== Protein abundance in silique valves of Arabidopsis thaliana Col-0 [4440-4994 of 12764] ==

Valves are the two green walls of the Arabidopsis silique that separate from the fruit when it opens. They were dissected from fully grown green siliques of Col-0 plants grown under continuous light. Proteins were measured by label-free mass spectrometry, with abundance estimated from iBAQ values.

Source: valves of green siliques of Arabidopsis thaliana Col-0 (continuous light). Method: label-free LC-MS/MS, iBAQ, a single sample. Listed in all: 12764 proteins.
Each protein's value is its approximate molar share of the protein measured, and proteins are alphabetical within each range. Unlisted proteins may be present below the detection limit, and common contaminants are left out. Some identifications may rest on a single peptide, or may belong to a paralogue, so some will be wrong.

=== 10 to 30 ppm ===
- AAE2 (Isovalerate--CoA ligase AAE2)
- ABCC3 (ABC transporter C family member 3)
- ABH1 (Nuclear cap-binding protein subunit 1)
- ACA4 (Calcium-transporting ATPase 4, plasma membrane-type)
- ACER (Alkaline ceramidase)
- AE7 (Protein AE7)
- AGD2 (Probable aldo-keto reductase 2)
- AGO2 (Protein argonaute 2)
- AHA2 (ATPase 2, plasma membrane-type)
- AIG2LC (AIG2-like protein C)
- AL6 (PHD finger protein ALFIN-LIKE 6)
- ALA3 (Phospholipid-transporting ATPase 3)
- ALB3 (Inner membrane protein ALBINO3, chloroplastic)
- ALD1 (Aminotransferase ALD1, chloroplastic)
- ALDH22A1 (Aldehyde dehydrogenase 22A1)
- ALG9 (Alpha-1,2-mannosyltransferase ALG9)
- ALIS3 (ALA-interacting subunit 3)
- AOX1C (Ubiquinol oxidase 1c, mitochondrial)
- APK4 (Adenylyl-sulfate kinase 4, chloroplastic)
- APR1 (5'-adenylylsulfate reductase 1, chloroplastic)
- APUM5 (Pumilio homolog 5)
- APX5 (L-ascorbate peroxidase 5, peroxisomal)
- ARAC1 (Rac-like GTP-binding protein ARAC1)
- ARASP2 (Probable membrane metalloprotease ARASP2, chloroplastic)
- ARC6 (Protein ACCUMULATION AND REPLICATION OF CHLOROPLASTS 6, chloroplastic)
- ARID6 (AT-rich interactive domain-containing protein 6)
- ARPC3 (Actin-related protein 2/3 complex subunit 3)
- ASP4 (Aspartate aminotransferase, cytoplasmic isozyme 2)
- At1g01725 (Uncharacterized protein)
- At1g03280 (TFIIE-alpha 1)
- At1g03350 (BSD domain-containing protein)
- At1g03900 (Uncharacterized protein At1g03900)
- At1g04430 (Probable methyltransferase PMT8)
- At1g04555 (Transmembrane protein)
- At1g06440 ((thale cress) hypothetical protein)
- At1g06640 (1-aminocyclopropane-1-carboxylate oxidase homolog 2)
- At1g07450 (Tropinone reductase homolog At1g07450)
- At1g08370 (mRNA-decapping enzyme-like protein)
- At1g12800 (Uncharacterized protein At1g12800)
- At1g14270 (CAAX amino terminal protease family protein)
- At1g14390 (Probable LRR receptor-like serine/threonine-protein kinase At1g14390)
- At1g15060 (Alpha/beta hydrolase family protein)
- At1g15200 (Pinin/SDK/MemA protein domain-containing protein)
- At1g16740 (50S ribosomal protein L20)
- At1g16870 (Small ribosomal subunit protein mS29)
- At1g18180 (3-oxo-5-alpha-steroid 4-dehydrogenase (DUF1295))
- At1g18700 (DNAJ heat shock N-terminal domain-containing protein)
- At1g20760 (Uncharacterized protein At1g20760)
- At1g21480 (Exostosin family protein)
- At1g22180 (CRAL-TRIO domain-containing protein)
- At1g23180 (ARM repeat superfamily protein)
- At1g25375 (Metallo-hydrolase/oxidoreductase superfamily protein)
- At1g26300 (BSD domain-containing protein)
- At1g26320 (Zinc-binding dehydrogenase family protein)
- At1g27100 ((thale cress) hypothetical protein)
- At1g28510 ((thale cress) hypothetical protein)
- At1g28680 ((thale cress) hypothetical protein)
- At1g29840 (Alpha/beta-Hydrolases superfamily protein)
- At1g29980 (Uncharacterized protein T1P2.9)
- At1g30130 (At1g30130)
- At1g30760 (Monolignol oxidoreductase AtBBE-like 13)
- At1g30910 (MOSC domain-containing protein)
- At1g31550 (GDSL esterase/lipase At1g31550)
- At1g33270 (Patatin)
- At1g36280 (Adenylosuccinate lyase)
- At1g48100 (Polygalacturonase At1g48100)
- AT1G48550
- At1g51730 (Ubiquitin-conjugating enzyme family protein)
- At1g52320 (Kinesin-like protein)
- At1g55840 (At1g55840/F14J16_2)
- At1g56700 (Peptidase C15, pyroglutamyl peptidase I-like protein)
- At1g58270 (Expressed protein)
- At1g59520 ((thale cress) hypothetical protein)
- At1g59710 (Actin cross-linking protein (DUF569))
- At1g61670 (Lung seven transmembrane receptor family protein)
- At1g63240 (Uncharacterized protein At1g63240)
- At1g64355 (1-acyl-sn-glycerol-3-phosphate acyltransferase)
- At1g64390 (Endoglucanase 6)
- At1g64500 (F1N19.7)
- At1g66080 (Uncharacterized protein)
- At1g68140 (Uncharacterized protein)
- At1g68650 (GDT1-like protein 5)
- At1g69030 (BSD domain-containing protein)
- At1g72960 (Protein ROOT HAIR DEFECTIVE 3 homolog 1)
- At1g75560 (CCHC-type domain-containing protein)
- At1g76200 (NADH dehydrogenase [ubiquinone] 1 beta subcomplex subunit 2)
- At1g77122 (At1g77122)
- At1g77700 (Pathogenesis-related thaumatin superfamily protein)
- At1g78150 ((thale cress) hypothetical protein)
- At1g78180 (Probable mitochondrial adenine nucleotide transporter BTL2)
- At1g78800 (Alpha-1,3/1,6-mannosyltransferase ALG2)
- At1g79260 (Peroxynitrite isomerase Rv2717c)
- At1g79270 (YTH domain-containing family protein)
- At1g79390 ((thale cress) hypothetical protein)
- At2g01190 (AT2G01190 protein)
- At2g01755 (DUF7734 domain-containing protein)
- At2g02780 (Probable LRR receptor-like serine/threonine-protein kinase At2g02780)
- At2g03820 (60S ribosomal export protein NMD3)
- At2g04410 (RPM1-interacting protein 4 (RIN4) family protein)
- At2g12550 (Uncharacterized protein At2g12550)
- At2g16930 (50S ribosomal protein L27)
- At2g17350 (At2g17350)
- At2g19780 (Cell wall hydroxyproline-rich glycoprotein)
- At2g21480 (Probable receptor-like protein kinase At2g21480)
- At2g21590 (Probable glucose-1-phosphate adenylyltransferase large subunit, chloroplastic)
- At2g25800 ((thale cress) hypothetical protein)
- At2g26780 (ARM repeat superfamily protein)
- At2g27500 (Glucan endo-1,3-beta-glucosidase 14)
- At2g28430 (At2g28430/T1B3.5)
- At2g31800 (Protein kinase domain-containing protein)
- At2g32580 (Transmembrane protein, putative (DUF1068))
- At2g32850 (non-specific serine/threonine protein kinase)
- At2g33840 (Tyrosine--tRNA ligase 1, cytoplasmic)
- At2g34300 (Probable methyltransferase PMT25)
- At2g35790 ((thale cress) hypothetical protein)
- At2g36360 (AT2G36360 protein)
- At2g36430 ((thale cress) hypothetical protein)
- At2g36630 (Sulfite exporter TauE/SafE family protein 4)
- At2g37470 (Histone H2B.4)
- At2g38840 (Putative guanylate binding protein)
- At2g39710 (Uncharacterized protein At2g39710)
- At2g39795 (Uncharacterized protein At2g39795, mitochondrial)
- At2g40020 (Nucleolar histone methyltransferase-related protein)
- At2g40090 (Putative ABC1 protein At2g40090)
- At2g40980 (At2g40980)
- At2g42770 (Expressed protein)
- At2g42975 ((thale cress) hypothetical protein)
- At2g43235 (Phosphoribosylformylglycinamidine synthase)
- At2g43320 ((thale cress) hypothetical protein)
- At2g45330 (2'-phosphotransferase)
- At2g46140 (Desiccation-related protein At2g46140)
- At2g48020 (Sugar transporter ERD6-like 7)
- At3g01920 (Threonylcarbamoyl-AMP synthase)
- At3g03340 (Uncharacterized protein At3g03340)
- At3g04890 (AT3G04890 protein)
- At3g04930 (Probable transcription factor At3g04930)
- At3g05165 (Sugar transporter ERD6-like 11)
- At3g05190 (Branched-chain-amino-acid aminotransferase-like protein 1)
- At3g07140 (GPI transamidase component Gpi16 subunit family protein)
- At3g09930 (GDSL esterase/lipase At3g09930)
- At3g13060 (YTH domain-containing family protein)
- At3g15610 (Serine-threonine kinase receptor-associated protein)
- At3g15890 (PTI1-like tyrosine-protein kinase At3g15890)
- AT3G17750
- At3g18430 (Calcineurin b subunit (Protein phosphatase 2b regulatory subunit)-like protein)
- At3g18940 (Uncharacterized protein At3g18940)
- At3g19508 (LYR motif-containing protein At3g19508)
- At3g19950 (E3 ubiquitin-protein ligase RING1-like)
- At3g22220 (HAT transposon superfamily)
- At3g22980 (Elongation factor-like 1)
- At3g25150 (AT3g25150/MJL12_9)
- At3g25545 (AT3g25550/MWL2_17)
- At3g25680 (SLH domain protein)
- At3g26560 (Probable pre-mRNA-splicing factor ATP-dependent RNA helicase DEAH5)
- At3g27230 (At3g27230)
- At3g27390 (Uncharacterized membrane protein At3g27390)
- At3g28760 (3-dehydroquinate synthase)
- At3g33530 (Transducin family protein / WD-40 repeat family protein)
- At3g46100 (Histidine--tRNA ligase, chloroplastic/mitochondrial)
- At3g46630 (Uncharacterized protein)
- At3g48380 (Probable Ufm1-specific protease)
- At3g50790 (Putative LEA protein)
- At3g51250 (Senescence/dehydration-associated protein At3g51250)
- At3g52155 (Uncharacterized protein At3g52155, chloroplastic)
- At3g53390 (Transducin/WD40 repeat-like superfamily protein)
- At3g54760 (Dentin sialophosphoprotein-like protein)
- At3g61180 (RING-type E3 ubiquitin transferase)
- At4g00750 (Probable methyltransferase PMT15)
- At4g01040 (Chitinase domain-containing protein 1)
- At4g05150 (Uncharacterized protein AT4g05150)
- At4g06744 (Uncharacterized protein At4g06744)
- At4g10330 ((thale cress) hypothetical protein)
- At4g11860 (Uncharacterized protein AT4g11860)
- At4g12070 (Uncharacterized protein At4g12070/F16J13_140)
- At4g12300 (Cytochrome P450)
- At4g12790 (GPN-loop GTPase 3)
- At4g13350 (Uncharacterized protein AT4g13350)
- AT4G15020
- AT4G16200
- At4g16510 (YbaK/aminoacyl-tRNA synthetase-associated domain-containing protein)
- At4g16580 (Probable protein phosphatase 2C 55)
- At4g17480 (Alpha/beta-Hydrolases superfamily protein)
- At4g18070 (AT4G18070 protein)
- At4g19150 (Ankyrin repeat family protein)
- At4g20330 (Transcription initiation factor IIE subunit beta)
- AT4G21445
- At4g22285 (Ubiquitin C-terminal hydrolases superfamily protein)
- At4g22360 (SWIB complex BAF60b domain-containing protein)
- AT4G22720
- At4g23620 (Ribosomal protein L25/Gln-tRNA synthetase, anti-codon-binding domain-containing protein)
- At4g25680 (PPPDE domain-containing protein)
- At4g25770 ((thale cress) hypothetical protein)
- At4g28740 (LOW PSII ACCUMULATION-like protein)
- At4g30600 (AT4g30600/F17I23_60)
- AT4G30720
- At4g32930 (Uncharacterized protein)
- At4g33180 (Alpha/beta-Hydrolases superfamily protein)
- At4g33480 (At4g33480)
- At4g33540 (Metallo-beta-lactamase family protein)
- At4g33625 (At4g33625)
- At4g36210 (Transmembrane/coiled-coil protein (DUF726))
- At4g36530 (AT4G36530 protein)
- At4g37190 (Protein misato homolog 1)
- At4g37210 (Tetratricopeptide SHNi-TPR domain-containing protein)
- At4g38150 (Pentatricopeptide repeat-containing protein At4g38150)
- At4g38640 (Choline transporter-like protein)
- At4g40042 (Signal peptidase complex subunit 1)
- At5g01260 (Carbohydrate-binding-like fold)
- At5g02280 (Trafficking protein particle complex subunit)
- At5g03430 (FAD synthase)
- At5g03900 (Uncharacterized protein At5g03900, chloroplastic)
- At5g07860 (HXXXD-type acyl-transferase family protein)
- At5g08650 (Translation factor GUF1 homolog, chloroplastic)
- At5g11340 (Acyl-CoA N-acyltransferases (NAT) superfamily protein)
- At5g11890 (EMB3135)
- At5g12240 (Uncharacterized protein)
- At5g13560 (At5g13560)
- At5g13720 (Uncharacterized protein At5g13720)
- At5g14680 (Adenine nucleotide alpha hydrolases-like superfamily protein)
- At5g14720 (Uncharacterized protein At5g14720)
- At5g16040 (At5g16040)
- At5g16810 (Protein kinase domain-containing protein)
- At5g16870 (peptidyl-tRNA hydrolase)
- AT5G17910
- At5g24760 (Alcohol dehydrogenase-like 6)
- At5g28740 (Uncharacterized protein)
- AT5G35430
- At5g38640 (Translation initiation factor eIF2B subunit delta)
- At5g38900 (DSBA-like thioredoxin domain-containing protein)
- At5g38990 (Probable receptor-like protein kinase At5g38990)
- At5g39110 (Germin-like protein subfamily 1 member 14)
- At5g39180 (Germin-like protein subfamily 1 member 19)
- AT5G40490
- At5g41330 (BTB/POZ domain-containing protein At5g41330)
- AT5G42150
- At5g42660 (TOD1/MUCI70 glycosyltransferase-like domain-containing protein)
- At5g44860 ((thale cress) hypothetical protein)
- At5g45020 (AT5g45020/K21C13_21)
- At5g48350 (exoribonuclease II)
- AT5G50350
- At5g52580 (TBC1 domain family member 15)
- At5g53070 (Large ribosomal subunit protein bL9c)
- AT5G54940
- At5g55180 (glucan endo-1,3-beta-D-glucosidase)
- AT5G56020
- At5g56380 (FBD-associated F-box protein At5g56380)
- At5g56730 (Zinc protease PQQL-like)
- At5g58480 (Glucan endo-1,3-beta-glucosidase 9)
- AT5G62360
- AT5G63060
- At5g63280 ((thale cress) hypothetical protein)
- At5g64090 (Hyccin)
- At5g64500 (Probable sphingolipid transporter spinster homolog 2)
- At5g67290 (Uncharacterized protein At5g67290)
- ATARLB1
- ATHB-9 (Homeobox-leucine zipper protein ATHB-9)
- ATJ1 (Chaperone protein dnaJ 1, mitochondrial)
- AZG1 (Adenine/guanine permease AZG1)
- B'GAMMA (Serine/threonine protein phosphatase 2A 59 kDa regulatory subunit B' gamma isoform)
- BAG4 (BAG family molecular chaperone regulator 4)
- BGLU25 (Probable inactive beta-glucosidase 25)
- BIG2 (Brefeldin A-inhibited guanine nucleotide-exchange protein 2)
- BSK3 (Serine/threonine-protein kinase BSK3)
- BT1 (Adenine nucleotide transporter BT1, chloroplastic/mitochondrial)
- BUB3.1 (Mitotic checkpoint protein BUB3.1)
- CALS12 (Callose synthase 12)
- CAMTA3 (Calmodulin-binding transcription activator 3)
- CAX3 (Vacuolar cation/proton exchanger 3)
- CBL3 (Calcineurin B-like protein 3)
- CBSDUF6 (DUF21 domain-containing protein At4g33700)
- CCR4-3 (Carbon catabolite repressor protein 4 homolog 3)
- CCR4-4 (Carbon catabolite repressor protein 4 homolog 4)
- CCS (Copper chaperone for superoxide dismutase, chloroplastic/cytosolic)
- CDA6 (Cytidine deaminase 6)
- CIPK8 (CBL-interacting serine/threonine-protein kinase 8)
- CLC-A (Chloride channel protein CLC-a)
- CML26 (Probable calcium-binding protein CML26)
- COBL7 (COBRA-like protein 7)
- COBL8 (COBRA-like protein 8)
- COG0212 (5-formyltetrahydrofolate cyclo-ligase-like protein COG0212)
- COG2 (Conserved oligomeric Golgi complex subunit 2)
- COG3 (Conserved oligomeric Golgi complex subunit 3)
- COG7 (Conserved oligomeric Golgi complex subunit 7)
- COR15A (Protein COLD-REGULATED 15A, chloroplastic)
- COX11 (Cytochrome c oxidase assembly protein COX11, mitochondrial)
- CPSF100 (Cleavage and polyadenylation specificity factor subunit 2)
- CRD1 (Magnesium-protoporphyrin IX monomethyl ester [oxidative] cyclase, chloroplastic)
- CRK10 (Cysteine-rich receptor-like protein kinase 10)
- CRK3 (Cysteine-rich receptor-like protein kinase 3)
- CSI1 (Protein CELLULOSE SYNTHASE INTERACTIVE 1)
- CSN6B (COP9 signalosome complex subunit 6b)
- CuAOgamma2 (Amine oxidase [copper-containing] gamma 2)
- CUL3A (Cullin-3A)
- CUL4 (Cullin-4)
- CXE3 (Probable carboxylesterase 3)
- CYP40 (Peptidyl-prolyl cis-trans isomerase CYP40)
- CYP71B19 (Cytochrome P450 71B19)
- CYP76C1 (Cytochrome P450 76C1)
- CYP81D8
- CYP81K1
- DF1 (Trihelix transcription factor DF1)
- DHAPRD (Glycerol-3-phosphate dehydrogenase [NAD(+)] 1, chloroplastic)
- DHDPS1 (4-hydroxy-tetrahydrodipicolinate synthase 1, chloroplastic)
- DIT2-2 (Dicarboxylate transporter 2.2, chloroplastic)
- DRMH1 (Dormancy-associated protein homolog 1)
- DRP2A (Dynamin-2A)
- ECA4 (Calcium-transporting ATPase 4, endoplasmic reticulum-type)
- ECT2 (YTH domain-containing protein ECT2)
- EDA2 (Probable serine protease EDA2)
- EIF4B1 (Eukaryotic translation initiation factor 4B1)
- ELI5 (Phenylacetaldehyde synthase)
- EMB1187 (Probable ethanolamine kinase)
- emb1303
- EMB260
- emb2742
- ERD3 (Probable methyltransferase PMT21)
- ERDJ2B (DnaJ protein ERDJ2B)
- EXPA15 (Expansin-A15)
- FACE1 (CAAX prenyl protease 1 homolog)
- FACT (Fatty alcohol:caffeoyl-CoA acyltransferase)
- FAD-OXR (Berberine bridge enzyme-like 22)
- FAO3 (Long-chain-alcohol oxidase FAO3)
- FAO4B (Long-chain-alcohol oxidase FAO4B)
- FC1 (Ferrochelatase-1, chloroplastic/mitochondrial)
- FDC1 (Ferredoxin C 1, chloroplastic)
- FDC2 (Ferredoxin C 2, chloroplastic)
- FDH (3-ketoacyl-CoA synthase 10)
- FH10 (Formin-like protein 10)
- FIM5 (Fimbrin-5)
- FIP37 (FKBP12-interacting protein of 37 kDa)
- FPGS2 (Folylpolyglutamate synthase)
- FTSH9 (ATP-dependent zinc metalloprotease FTSH 9, chloroplastic)
- GALAK (Galacturonokinase)
- GATC (Glutamyl-tRNA(Gln) amidotransferase subunit C, chloroplastic/mitochondrial)
- GAUT1 (Polygalacturonate 4-alpha-galacturonosyltransferase)
- GAUT10 (Probable galacturonosyltransferase 10)
- GAUT9 (Probable galacturonosyltransferase 9)
- GCD1 (Small ribosomal subunit protein mS75)
- GET1 (Protein GET1)
- GGH1 (Gamma-glutamyl hydrolase 1)
- GGPPS1 (Heterodimeric geranylgeranyl pyrophosphate synthase large subunit 1, chloroplastic)
- GLO3 (Peroxisomal (S)-2-hydroxyacid oxidase GLO3)
- GNL1 (ARF guanine-nucleotide exchange factor GNL1)
- GOS12 (Golgi SNAP receptor complex member 1-2)
- GPC1 (Glycerophosphocholine acyltransferase 1)
- GSTF4 (Glutathione S-transferase F4)
- GSTU18 (Glutathione S-transferase U18)
- GSTU24 (Glutathione S-transferase U24)
- GYRBM (DNA gyrase subunit B, mitochondrial)
- HDA19 (Histone deacetylase 19)
- HDT4 (Histone deacetylase HDT4)
- HEMA2 (Glutamyl-tRNA reductase 2, chloroplastic)
- HGL1
- HHP4 (Heptahelical transmembrane protein 4)
- HISN1A (ATP phosphoribosyltransferase 1, chloroplastic)
- HMGB4 (High mobility group B protein 4)
- HMGB7 (High mobility group B protein 7)
- HOS15 (WD40 repeat-containing protein HOS15)
- HRD3A (ERAD-associated E3 ubiquitin-protein ligase component HRD3A)
- HSP26.5 (26.5 kDa heat shock protein, mitochondrial)
- HY5 (Transcription factor HY5)
- IMP1B (Mitochondrial ATP-independent inner membrane protease subunit 2)
- IMPDH (Inosine-5'-monophosphate dehydrogenase 1)
- INVA (Alkaline/neutral invertase A, mitochondrial)
- INVE (Alkaline/neutral invertase E, chloroplastic)
- IPMS1 (2-isopropylmalate synthase 1, chloroplastic)
- KIN11 (SNF1-related protein kinase catalytic subunit alpha KIN11)
- KIN2 (Stress-induced protein KIN2)
- KINB2 (SNF1-related protein kinase regulatory subunit beta-2)
- KPHMT2 (3-methyl-2-oxobutanoate hydroxymethyltransferase 2, mitochondrial)
- KUA1 (Transcription factor KUA1)
- LA1 (La protein 1)
- LAC11 (Laccase-11)
- LCAT1 (Lecithin-cholesterol acyltransferase-like 1)
- LCV2 (Protein LIKE COV 2)
- LCY1 (Lycopene beta cyclase, chloroplastic)
- LEA14 (Probable desiccation-related protein LEA14)
- LIL3.1 (Light-harvesting complex-like protein 3 isotype 1, chloroplastic)
- LIP1 (Lipoyl synthase, mitochondrial)
- LOG2 (Probable E3 ubiquitin-protein ligase LOG2)
- LPEAT2 (Lysophospholipid acyltransferase LPEAT2)
- LSG1-1 (GTPase LSG1-1)
- LSM8 (Sm-like protein LSM8)
- LTPG7 (Non-specific lipid transfer protein GPI-anchored 7)
- LUH (Transcriptional corepressor LEUNIG_HOMOLOG)
- LYSA1 (Diaminopimelate decarboxylase 1, chloroplastic)
- MAP1D (Methionine aminopeptidase 1D, chloroplastic/mitochondrial)
- MAPDA (N6-mAMP deaminase)
- MDH3 (Malate dehydrogenase 3, cytoplasmic)
- MENG (2-phytyl-1,4-beta-naphthoquinone methyltransferase, chloroplastic)
- MGD3 (Monogalactosyldiacylglycerol synthase 3, chloroplastic)
- MIA40 (Mitochondrial intermembrane space import and assembly protein 40 homolog)
- MOS4 (Pre-mRNA-splicing factor SPF27 homolog)
- MSL1 (Mechanosensitive ion channel protein 1, mitochondrial)
- MTP1 (Metal tolerance protein 1)
- MTV1 (Protein MODIFIED TRANSPORT TO THE VACUOLE 1)
- MVD2 (Diphosphomevalonate decarboxylase MVD2, peroxisomal)
- NAR1 (Protein NAR1)
- NDT2 (Nicotinamide adenine dinucleotide transporter 2, mitochondrial)
- NHL2 (NDR1/HIN1-like protein 2)
- NPC1 (Non-specific phospholipase C1)
- NPF2.11 (Protein NRT1/ PTR FAMILY 2.11)
- NSI (GCN5-related N-acetyltransferase 2, chloroplastic)
- NUCL1 (Nucleolin 1)
- NUDT23 (Nudix hydrolase 23, chloroplastic)
- NUP205 (Nuclear pore complex protein NUP205)
- NUP214 (Nuclear pore complex protein NUP214)
- OCT5 (Organic cation/carnitine transporter 5)
- OEP21A (Outer envelope pore protein 21A, chloroplastic)
- OHP1 (Light-harvesting complex-like protein OHP1, chloroplastic)
- OR (Protein ORANGE, chloroplastic)
- OVA3 (Glutamate--tRNA ligase, chloroplastic/mitochondrial)
- P4H7 (Probable prolyl 4-hydroxylase 7)
- PAM68 (Protein PAM68, chloroplastic)
- PAM71 (Protein PAM71, chloroplastic)
- PAP8 (Probable plastid-lipid-associated protein 8, chloroplastic)
- PAT10 (Protein S-acyltransferase 10)
- PAT13 (Probable protein S-acyltransferase 13)
- PAT24 (Protein S-acyltransferase 24)
- PATROL1 (Protein unc-13 homolog)
- PBB2 (Proteasome subunit beta type-7-B)
- PBE2 (Proteasome subunit beta type-5-B)
- PCR5 (Protein PLANT CADMIUM RESISTANCE 5)
- PDIL5-3 (Protein disulfide-isomerase 5-3)
- PDP3 (PWWP domain-containing protein 3)
- PDV2 (Plastid division protein PDV2)
- PDX12 (Pyridoxal 5'-phosphate synthase-like subunit PDX1.2)
- PEPR1 (Leucine-rich repeat receptor-like protein kinase PEPR1)
- PER51 (Peroxidase 51)
- PER66 (Peroxidase 66)
- PEX11A (Peroxisomal membrane protein 11A)
- PEX11B (Peroxisomal membrane protein 11B)
- PILS3 (Protein PIN-LIKES 3)
- PLR1 (Pyridoxal reductase, chloroplastic)
- PME12 (Probable pectinesterase/pectinesterase inhibitor 12)
- PMEI12 (Pectinesterase inhibitor 12)
- PMP22 (Peroxisomal membrane protein PMP22)
- PMRT15 (Protein arginine N-methyltransferase 1.5)
- PNC2 (Peroxisomal adenine nucleotide carrier 2)
- POT11 (Potassium transporter 11)
- POT7 (Potassium transporter 7)
- PRMT13 (Probable histone-arginine methyltransferase 1.3)
- PROT2 (Proline transporter 2)
- PRP4 (Proline-rich protein 4)
- PRP40A (Pre-mRNA-processing protein 40A)
- PSB27-2 (Photosystem II D1 precursor processing protein PSB27-H2, chloroplastic)
- PSRP6 (Large ribosomal subunit protein cL38)
- PTAC6 (PLASTID TRANSCRIPTIONALLY ACTIVE protein 6, chloroplastic)
- PTI13 (PTI1-like tyrosine-protein kinase 3)
- PUB4 (U-box domain-containing protein 4)
- PUB41 (U-box domain-containing protein 41)
- PUP14 (Purine permease 14)
- RABA5C (Ras-related protein RABA5c)
- RABD1 (Ras-related protein RABD1)
- RABG2 (Ras-related protein RABG2)
- RABG3D (Ras-related protein RABG3d)
- RAF24 (RAF-like serine/threonine-protein kinase 24)
- RANBPM (Ran-binding protein M homolog)
- RAPTOR1 (Regulatory-associated protein of TOR 1)
- RBP47B' (Polyadenylate-binding protein RBP47B')
- RDL2 (Probable cysteine protease RDL2)
- REC2 (Protein REDUCED CHLOROPLAST COVERAGE 2)
- RER1 (Protein RETICULATA-RELATED 1, chloroplastic)
- RFS5 (Probable galactinol--sucrose galactosyltransferase 5)
- RH14 (DEAD-box ATP-dependent RNA helicase 14)
- RH21 (DEAD-box ATP-dependent RNA helicase 21)
- RH40 (DEAD-box ATP-dependent RNA helicase 40)
- RMD5 (Protein RMD5 homolog)
- RNP1 (Heterogeneous nuclear ribonucleoprotein 1)
- rpl33 (Large ribosomal subunit protein bL33c)
- RPL36AA (Large ribosomal subunit protein eL42z/eL42y)
- RPL9D (Large ribosomal subunit protein uL6x)
- RSZ22A (Serine/arginine-rich splicing factor RSZ22A)
- SAC5 (Phosphoinositide phosphatase SAC5)
- SAC8 (Phosphoinositide phosphatase SAC8)
- SBH1 (Sphinganine C4-monooxygenase 1)
- SBT2.5 (Subtilisin-like protease SBT2.5)
- SCAMP3 (Secretory carrier-associated membrane protein 3)
- SCL30 (Serine/arginine-rich SC35-like splicing factor SCL30)
- SCL33 (Serine/arginine-rich SC35-like splicing factor SCL33)
- SEC1A (Berberine bridge enzyme-like 1)
- SEC23A (Protein transport protein SEC23 A)
- SEC23E (Protein transport protein SEC23 E)
- SEC3A (Exocyst complex component SEC3A)
- SECE1 (Preprotein translocase subunit SECE1)
- SEP1 (Developmental protein SEPALLATA 1)
- SF1 (Splicing factor-like protein 1)
- SGR6 (Protein SHOOT GRAVITROPISM 6)
- SGT1A (Protein SGT1 homolog A)
- SIA1 (Sialyltransferase-like protein 1)
- SKIP (SNW/SKI-interacting protein)
- SKP1A (SKP1-like protein 1A)
- SLP1 (Shewanella-like protein phosphatase 1)
- SMT1 (Cycloartenol-C-24-methyltransferase)
- SMU1 (Suppressor of mec-8 and unc-52 protein homolog 1)
- SNF4 (Sucrose nonfermenting 4-like protein)
- SPH3 (S-protein homolog 3)
- SPHK1 (Sphingosine kinase 1)
- SPL3 (Squamosa promoter-binding-like protein 3)
- SQS1 (Squalene synthase 1)
- SR45 (Serine/arginine-rich splicing factor SR45)
- SRF7 (Protein STRUBBELIG-RECEPTOR FAMILY 7)
- SRK2D (Serine/threonine-protein kinase SRK2D)
- SRT2 (NAD-dependent protein deacylase SRT2)
- SSL1 (Protein STRICTOSIDINE SYNTHASE-LIKE 1)
- SSL7 (Protein STRICTOSIDINE SYNTHASE-LIKE 7)
- SUC1 (Sucrose transport protein SUC1)
- SYP61 (Syntaxin-61)
- TBL39 (Protein trichome birefringence-like 39)
- TCX5 (Protein tesmin/TSO1-like CXC 5)
- TED7 (Protein TRACHEARY ELEMENT DIFFERENTIATION-RELATED 7)
- TET6 (Tetraspanin-6)
- TFIIS (Transcription elongation factor TFIIS)
- THE1 (Receptor-like protein kinase THESEUS 1)
- THO6 (THO complex subunit 6)
- THY-1 (Bifunctional dihydrofolate reductase-thymidylate synthase 1)
- TIM50 (Mitochondrial import inner membrane translocase subunit TIM50)
- TIP41L (TIP41-like protein)
- TKPR2 (Tetraketide alpha-pyrone reductase 2)
- TMN6 (Transmembrane 9 superfamily member 6)
- TOL2 (TOM1-like protein 2)
- TOM20-3 (Mitochondrial import receptor subunit TOM20-3)
- TOM20-4 (Mitochondrial import receptor subunit TOM20-4)
- TOM7-1 (Mitochondrial import receptor subunit TOM7-1)
- TOR (Serine/threonine-protein kinase TOR)
- TPR3
- TPS11 (Probable alpha,alpha-trehalose-phosphate synthase [UDP-forming] 11)
- TRM112B (Multifunctional methyltransferase subunit TRM112 homolog B)
- TRM9 (tRNA (carboxymethyluridine(34)-5-O)-methyltransferase)
- TRPA1 (Tryptophan synthase alpha chain)
- TUBB1 (Tubulin beta-1 chain)
- TUBG1 (Tubulin gamma-1 chain)
- UBC14 (Ubiquitin-conjugating enzyme E2 14)
- UBC5 (Ubiquitin-conjugating enzyme E2 5)
- UGT73B4 (UDP-glycosyltransferase 73B4)
- UGT90A1 (UDP-glycosyltransferase 90A1)
- VAMP722 (Vesicle-associated membrane protein 722)
- VAMP726 (Putative vesicle-associated membrane protein 726)
- VHA-B3 (V-type proton ATPase subunit B3)
- VIII-1 (Myosin-1)
- VIP1 (Transcription factor VIP1)
- VPS2.1 (Vacuolar protein sorting-associated protein 2 homolog 1)
- VPS45 (Vacuolar protein sorting-associated protein 45 homolog)
- VPS51 (Vacuolar protein sorting-associated protein 51 homolog)
- VQ22 (VQ motif-containing protein 22)
- VTI12 (Vesicle transport v-SNARE 12)
- WCRKC1 (Thioredoxin-like 3-1, chloroplastic)
- WIN2 (Probable protein phosphatase 2C 59)
- WLIM2B (LIM domain-containing protein WLIM2b)
- WPP1 (WPP domain-containing protein 1)
- WRKY4 (Probable WRKY transcription factor 4)
- XRN3 (5'-3' exoribonuclease 3)
- XTH12 (Probable xyloglucan endotransglucosylase/hydrolase protein 12)
- XXT5 (Probable xyloglucan 6-xylosyltransferase 5)
- ZFP2 (Zinc finger protein 2)